**Methyl palmitate**

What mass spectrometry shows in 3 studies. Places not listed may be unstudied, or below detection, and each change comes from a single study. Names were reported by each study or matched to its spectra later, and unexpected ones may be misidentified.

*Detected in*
* blood plasma (Homo sapiens): 1 study
* sebum (Homo sapiens): 1 study

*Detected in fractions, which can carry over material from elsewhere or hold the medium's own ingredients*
* adipocytes, culture medium (Mus musculus): 1 study

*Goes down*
* Zeb1 overexpression vs control, in adipocytes after co-culture with breast cancer cells — culture medium of mouse 3T3-derived cancer-associated adipocytes previously co-cultured with EO771 breast cancer cells — 1.7-fold (n=6)
* Zeb1 overexpression vs control — culture medium of mouse 3T3-derived adipocytes previously co-cultured with EO771 breast cancer cells — 1.7-fold (n=3)
* Zeb1 overexpression vs control, both with A939572 — culture medium of mouse 3T3-derived adipocytes previously co-cultured with EO771 breast cancer cells — 1.7-fold (n=3)